# Fructose 6-phosphate

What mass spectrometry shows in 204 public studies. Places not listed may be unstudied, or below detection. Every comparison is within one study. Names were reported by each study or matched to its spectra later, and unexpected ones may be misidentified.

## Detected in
liver (Mus musculus)	16 studies
blood (Homo sapiens)	6 studies
feces (Mus musculus)	5 studies
root (Arabidopsis thaliana)	3 studies
blood plasma (Homo sapiens)	3 studies
liver (Rattus norvegicus)	3 studies
cultured cells (Schizosaccharomyces pombe)	3 studies
saliva (Homo sapiens)	2 studies
red blood cells (Homo sapiens)	2 studies
cultured cells (Komagataella phaffii)	2 studies
blood serum (Mus musculus)	2 studies
placenta (Mus musculus)	2 studies
hepatocellular carcinoma (Mus musculus)	2 studies
colon (Mus musculus)	2 studies
gastrocnemius muscle (Mus musculus)	2 studies
liver tumor (Mus musculus)	2 studies
brain (Mus musculus)	2 studies
heart (Mus musculus)	2 studies
bone marrow-derived macrophages (Mus musculus)	2 studies
longissimus dorsi muscle (Ovis aries)	2 studies
tuber (Solanum tuberosum)	2 studies
cultured cells (Staphylococcus aureus)	2 studies
salivary gland (Aedes aegypti)	1 study
whole body (Anopheles coluzzii with Plasmodium falciparum)	1 study
abdomen (Apis mellifera)	1 study
liver (Aquarana catesbeiana)	1 study
seedling (Arabidopsis thaliana)	1 study
seed (Arabidopsis thaliana)	1 study
shoot (Arabidopsis thaliana)	1 study
aerial parts (Arabidopsis thaliana)	1 study
fruiting body (Auricularia heimuer)	1 study
jejunum (Bos grunniens)	1 study
jejunum (Bos grunniens with Escherichia coli)	1 study
jejunum (Bos grunniens with Escherichia coli with Pediococcus pentosaceus)	1 study
mammary gland (Bos taurus)	1 study
shoot (Brassica napus)	1 study
cultured cells (Candida albicans)	1 study
cultured cells (Candida glabrata)	1 study
skeletal muscle (Capra hircus)	1 study
skin (Capra hircus)	1 study
shoot apical meristem (Carica papaya)	1 study
cultured cells (Chlamydomonas reinhardtii)	1 study
cultured cells (Chlorella)	1 study
Vero cells (Chlorocebus aethiops)	1 study
cultured cells (Comamonas testosteroni)	1 study
sperm (Crassostrea gigas)	1 study
oocytes (Crassostrea gigas)	1 study
needle (Cryptomeria fortunei)	1 study
hypocotyl (Cucurbita moschata)	1 study
intestinal contents (Cyprinus carpio)	1 study
larva (Danio rerio)	1 study
larva (Danio rerio with Streptococcus pneumoniae)	1 study
mycelium (Diaporthe nobilis with Bacillus velezensis)	1 study
cultured cells (Ditylum sp.)	1 study
whole body (Drosophila melanogaster)	1 study
hemolymph (Drosophila melanogaster)	1 study
cultured cells (Fistulifera pelliculosa)	1 study
root (Fragaria x ananassa)	1 study
cecal contents (Gallus gallus)	1 study
cultured cells (Gephyrocapsa oceanica)	1 study
trophozoites (Giardia duodenalis)	1 study
trophozoites (Giardia duodenalis with Giardia lamblia virus)	1 study
root (Glycine max)	1 study
tempeh (Glycine max with Rhizopus sp.)	1 study
leaf (Glycine soja)	1 study
cultured cells (Hannaella zeae)	1 study
peripheral blood mononuclear cells (Homo sapiens)	1 study
erythroblasts (Homo sapiens)	1 study
SiHa cells (Homo sapiens)	1 study
HEK293 cells (Homo sapiens)	1 study
liver (Homo sapiens)	1 study
heart (Homo sapiens)	1 study
HONE-1 cells (Homo sapiens)	1 study
HAP1 cells (Homo sapiens)	1 study
colorectal tumor (Homo sapiens)	1 study
vaginal secretion (Homo sapiens)	1 study
brain organoids (Homo sapiens)	1 study
H1792 cells (Homo sapiens)	1 study
HK-2 cells (Homo sapiens)	1 study
U2OS cells (Homo sapiens)	1 study
engineered heart tissue (Homo sapiens)	1 study
diabetic foot ulcer (Homo sapiens with Staphylococcus aureus)	1 study
colon (Homo sapiens)	1 study
urine (Homo sapiens)	1 study
skin fibroblasts (Homo sapiens)	1 study
feces (Homo sapiens)	1 study
SH-SY5Y cells (Homo sapiens)	1 study
A2780/DDP cells (Homo sapiens)	1 study
Calu-3 cells (Homo sapiens)	1 study
HEK293T cells (Homo sapiens)	1 study
embryonic stem cells (Homo sapiens)	1 study
MIA PaCa-2 cells (Homo sapiens)	1 study
uterine fluid (Homo sapiens)	1 study
SCC13 cells (Homo sapiens)	1 study
MCF-7 cells (Homo sapiens)	1 study
MDA-MB-231 cells (Homo sapiens)	1 study
HSC-3 cells (Homo sapiens)	1 study
activated T cells (Homo sapiens)	1 study
skeletal muscle (Homo sapiens)	1 study
Lu-139 xenograft tumor (Homo sapiens with Mus musculus)	1 study
xenograft tumor (Homo sapiens with Mus musculus)	1 study
regulatory T cells (Homo sapiens)	1 study
ascending aorta (Homo sapiens)	1 study
in vitro-differentiated adipocytes (Homo sapiens)	1 study
blood serum (Homo sapiens)	1 study
THP-1 cells (Homo sapiens)	1 study
leaf (Hordeum vulgare)	1 study
bud (Lycium barbarum)	1 study
forewing (Lycorma delicatula)	1 study
anterior insular cortex (Macaca fascicularis)	1 study
parietal cortex (Macaca fascicularis)	1 study
primary visual cortex (Macaca fascicularis)	1 study
cecal contents (Mus musculus)	1 study
glioblastoma (Mus musculus)	1 study
brown adipocytes (Mus musculus)	1 study
skin (Mus musculus)	1 study
blood (Mus musculus)	1 study
RAW264.7 cells (Mus musculus)	1 study
heart left ventricle (Mus musculus)	1 study
jejunum (Mus musculus)	1 study
intestine (Mus musculus)	1 study
intestinal contents (Mus musculus)	1 study
blood plasma (Mus musculus)	1 study
lung (Mus musculus)	1 study
proximal tubular epithelial cells (Mus musculus)	1 study
J2 macrophages (Mus musculus)	1 study
J2 macrophages (Mus musculus with Cowpox virus)	1 study
stomach (Mus musculus)	1 study
NIH-3T3 cells (Mus musculus)	1 study
entorhinal cortex (Mus musculus)	1 study
primary visual cortex (Mus musculus)	1 study
macrophages (Mus musculus)	1 study
testis (Mus musculus)	1 study
leaf (Nicotiana tabacum with Enterobacter hormaechei)	1 study
leaf (Nicotiana tabacum)	1 study
cultured cells (Nostoc sp.)	1 study
liver (Oncorhynchus mykiss)	1 study
longissimus dorsi muscle (Oryctolagus cuniculus)	1 study
developing grain (Oryza sativa)	1 study
leaf (Oryza sativa)	1 study
seed (Oryza sativa)	1 study
phloem (Populus tremula)	1 study
cambium (Populus tremula)	1 study
expanding xylem (Populus tremula)	1 study
mature xylem (Populus tremula)	1 study
root (Populus tremula × Populus tremuloides)	1 study
cultured cells (Pseudomonas umsongensis)	1 study
esophagus (Rattus norvegicus)	1 study
kidney (Rattus norvegicus)	1 study
myocardium (Rattus norvegicus)	1 study
NRK-49F cells (Rattus norvegicus)	1 study
cultured cells (Salmonella enterica)	1 study
liver (Silurus meridionalis)	1 study
leaf (Solanum habrochaites)	1 study
glandular trichome (Solanum habrochaites)	1 study
ovary (Solanum lycopersicum)	1 study
leaf (Solanum lycopersicum)	1 study
glandular trichome (Solanum lycopersicum)	1 study
leaf (Solanum tuberosum)	1 study
cultured cells (Streptococcus pneumoniae)	1 study
embryo (Strongylocentrotus purpuratus)	1 study
oocytes (Sus scrofa)	1 study
jejunum (Sus scrofa)	1 study
heart (Sus scrofa)	1 study
cultured cells (Thalassiosira sp.)	1 study
spike (Triticum aestivum)	1 study
leaf (Withania somnifera)	1 study
cultured cells (microbial community)	1 study
compost (microbial community with Agaricus bisporus)	1 study
hindgut (microbial community with Bombus terrestris)	1 study

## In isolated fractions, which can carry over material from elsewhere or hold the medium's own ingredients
leaf surface, surface wash (Arabidopsis thaliana)	1 study
cultured cells, culture medium (Aspergillus fumigatus)	1 study
cultured cells, culture medium (Bacillus subtilis)	1 study
cultured cells, culture medium (Enterococcus faecium)	1 study
cultured cells, outer membrane vesicles (Escherichia coli)	1 study
gastric cancer organoids, culture medium (Homo sapiens)	1 study
red blood cells, erythrocytes (Homo sapiens)	1 study
SNU-368 cells, cytosol (Homo sapiens)	1 study
cultured cells, culture medium (Lacticaseibacillus rhamnosus)	1 study
cultured cells, culture medium (Lactobacillus fermentum)	1 study
cultured cells, culture medium (Lactobacillus plantarum)	1 study
cultured cells, culture medium (Lactobacillus rhamnosus)	1 study
cultured cells, outer membrane vesicles (Lactococcus lactis)	1 study
cultured cells, culture medium (Limosilactobacillus fermentum)	1 study

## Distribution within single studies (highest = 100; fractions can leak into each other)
Homo sapiens: red blood cells 100, blood 63, blood plasma 8
Homo sapiens: red blood cells 100, blood 80, blood plasma 5

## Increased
LPS (6 h) vs unstimulated, in bone marrow-derived macrophages from male C57BL/6 mice, differentiated with L929-conditioned medium: 4.3x (n=4)
immune complexes plus LPS vs immune complexes alone, in bone marrow-derived macrophages from male C57BL/6 mice, differentiated with L929-conditioned medium: 2.3x (n=4)
4-hydroxybenzoate vs pyruvate as sole carbon source, in cells of the marine bacterium Roseovarius nubinhibens ISM grown in marine basal medium: 2.3x (n=6)
4 g/L mannitol vs 4 g/L glucose as carbon source, in Salmonella enterica serovar Typhimurium 14028s wild-type cells: 1.6x (n=4)
ASN2 deletion vs wild type, in Candida glabrata cells cultured in DMEM for 3 h: quantified only in ΔASN2 (n=6)
nitrogen stress vs nutrient replete, in cultured cells of the raphidophyte Heterosigma akashiwo CCMP2393: 1.7x (n=3)
nitrogen deprivation 2 h vs 0 h, in cell-wall deficient Chlamydomonas reinhardtii CC-400 cw15 cells grown in light in TAP medium: 1.8x (n=3)
RPMI + galactose vs RPMI + glucose, in cells of Streptococcus pneumoniae ear isolate 947 (serotype 14): 2.6x (n=6)
OGDH CRISPRi knockdown (doxycycline 4 days) vs uninduced, in primed human embryonic stem cells carrying doxycycline-inducible CRISPRi against OGDH: 1.7x (n=6)
functional constipation vs healthy, in feces of adults: 2.4x (n=21)
blue vs brown forewing form, in forewings of adult Lycorma delicatula spotted lanternflies: 1.5x (n=6)
cardiomyocyte-specific Zeb1 knockout vs Zeb1 fl/fl littermates, in hearts of mice: 4.9x (n=6)
Lactobacillus apis supplementation (9 days) vs unsupplemented, in hindguts of adult Bombus terrestris worker bees: 3.1x (n=6)
podophyllotoxin (20 mg/kg/day) vs control, in kidney of Sprague-Dawley rats: 2.9x (n=7)
postnatal day 56 vs postnatal day 21, vehicle-treated, in liver of C57BL/6 mice: 3.2x (n=6)
niacin-free diet vs normal diet, both with GNE-617, in subcutaneous xenograft tumors of human Lu-139 small cell lung cancer cells in NOG mice: 2.7x (n=4)
GNE-617 vs untreated, both on niacin-free diet, in subcutaneous xenograft tumors of human Lu-139 small cell lung cancer cells in NOG mice: 3.7x (n=4)
early-stage lung adenocarcinoma tumour vs paired normal adjacent tissue, in resected lung tissue from patients with early-stage lung adenocarcinoma: 2.2x (n=65)
winter vs summer, in needles of mature Cryptomeria fortunei trees: 4.5x (n=3)
TGFβ1 (10 ng/mL, 24 h) vs vehicle, both with control siRNA, in rat NRK-49F kidney interstitial fibroblast cells: 3.3x (n=3)
pollinated vs unpollinated, 4 days after anthesis, wild type, in ovaries of Solanum lycopersicum cv. Micro-Tom plants: 1.7x (n=6)
salt stress vs untreated, in roots of soybean (Glycine max) plants: 13x (n=4)
mto1 mutant vs wild type, in aerial parts of 18-day-old Arabidopsis thaliana Col-0 seedlings grown on MS agar with 1% sucrose: 1.9x (n=13)
TFAM knockdown vs control, in cytosolic fraction of human SNU-368 hepatocellular carcinoma cells: 5x (n=6)
TFAM knockdown vs control, in mitochondria isolated from human SNU-368 hepatocellular carcinoma cells: 2.4x (n=6)
high sugar diet (7 days) vs control diet, both fasted, in bodies (thorax and abdomen) of adult male Drosophila melanogaster (w1118CS): 2x (n=5)
GNE-617 (collected day 5) vs no inhibitor, both on niacin-free diet, in Lu-139 small cell lung carcinoma xenograft tumours grown subcutaneously in NOG mice: 3.7x (n=5)
GNE-617 (collected day 7) vs no inhibitor, both on niacin-free diet, in Lu-139 small cell lung carcinoma xenograft tumours grown subcutaneously in NOG mice: 2.4x (n=5)

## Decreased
10 mM lactic acid vs control medium (12 days), in human T cells expanded in culture from peripheral blood mononuclear cells after anti-CD3/CD28 activation: 1.5x (n=4)
left-sided tubular adenocarcinoma vs matched normal colon, in left colon tissue from colorectal cancer patients: 2.6x (n=10)
pvdA deletion vs wild type, both grown with 2.0 mg/L cadmium, in cells of Pseudomonas umsongensis strain CR14: 3.6x (n=6)
6400 µmol/L uric acid (48 h) vs plain MRS medium, in conditioned MRS culture medium of Limosilactobacillus fermentum strain M5e grown anaerobically: 4.6x (n=3)
uric acid (6400 µmol/L, 48 h) vs MRS medium alone, in conditioned MRS medium of Lacticaseibacillus rhamnosus M2b cultures: 1.7x (n=6)
1 mM L-asparagine vs unsupplemented, both ASN2 deletion, in Candida glabrata cells cultured in DMEM for 3 h: quantified only in ΔASN2 (n=6)
phosphorus stress vs nutrient replete, in cultured cells of the coccolithophore Gephyrocapsa oceanica RCC1303: 120x (n=3)
0% glucose (fasting) vs 2% glucose, in Schizosaccharomyces pombe 972 h- cells grown in EMM2 minimal medium: 2000x (n=3)
0.02% glucose (starvation) vs 2% glucose, in Schizosaccharomyces pombe 972 h- cells grown in EMM2 minimal medium: 13x (n=3)
0.03% glucose vs 2% glucose, in Schizosaccharomyces pombe 972 h- cells grown in EMM2 minimal medium: 6.6x (n=3)
0.04% glucose vs 2% glucose, in Schizosaccharomyces pombe 972 h- cells grown in EMM2 minimal medium: 5x (n=3); this study has 2 more such comparisons
cobalamin limitation vs cobalamin replete, both at saturating light, in cells of the diatom Navicula (Fistulifera) pelliculosa CCMP 543 filtered from exponential-phase cultures: 1.8x (n=3)
elevated temperature vs ambient, superior spikelets at 15 days after flowering, in dehulled developing grains from superior spikelets of field-grown rice: 1.7x (n=6)
elevated temperature vs ambient, superior spikelets at 30 days after flowering, in dehulled developing grains from superior spikelets of field-grown rice: 1.5x (n=6)
glucose deprivation (14 h) vs high glucose, in human HSC-3 oral squamous cell carcinoma cells: 2.7x (n=5)
erastin vs no erastin, both in glucose-free medium (14 h), in human HSC-3 oral squamous cell carcinoma cells: 2.2x (n=5)
low potassium (2 weeks) vs normal potassium, barren-tolerant ecotype GS2, in leaves of wild soybean (Glycine soja) seedlings: 1.9x (n=4)
Cox10 knockout vs Cox10 floxed control, in cultured CD31+ lung endothelial cells isolated from Cox10 floxed mice: 7.7x (n=3, technical repeats)
prolonged 150 mM NaCl vs water, prr7-5 RNAi line, in roots of potted hybrid aspen (Populus tremula × P. tremuloides) plants: 2.2x (n=4)
elderly (about 76 years) vs young adults (about 30 years), in saliva of healthy human adults after overnight fasting: 2x (n=13)
deoxynivalenol vs water mock at 12 h, near-isogenic line C1, in treated spikelets with rachis from flowering ears of Triticum aestivum: 1.9x (n=5)
deoxynivalenol vs water mock at 24 h, near-isogenic line C1, in treated spikelets with rachis from flowering ears of Triticum aestivum: 1.7x (n=5)
deoxynivalenol vs water mock at 48 h, near-isogenic line C4, in treated spikelets with rachis from flowering ears of Triticum aestivum: 1.6x (n=5)
Kelch13/EPS15/PPG1 triple knockdown vs parental TIR1, both 36 h auxin, in Toxoplasma gondii RH tachyzoites grown in human foreskin fibroblasts and harvested on ice: 2.6x (n=3)
sonication 30 min at 20 °C vs no sonication, in tempe made from Glycine max soybeans fermented with a Rhizopus starter: 1.7x (n=3)
sonication 45 min at 20 °C vs no sonication, in tempe made from Glycine max soybeans fermented with a Rhizopus starter: 1.8x (n=3)

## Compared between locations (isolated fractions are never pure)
plasma vs whole blood, in Homo sapiens: 18x lower (n=4)
superior vs inferior spikelet grains, ambient, 15 days after flowering, in Oryza sativa developing grain: 1.6x higher (n=6)
expanding xylem vs cambium, in tangential cryosections of the stem wood-forming zone of mature Populus tremula trees: 1.9x higher (n=5)
red blood cells vs plasma, in Homo sapiens: 5.6x higher (n=3)
red blood cell fraction vs plasma, in Homo sapiens: 22x higher (n=4)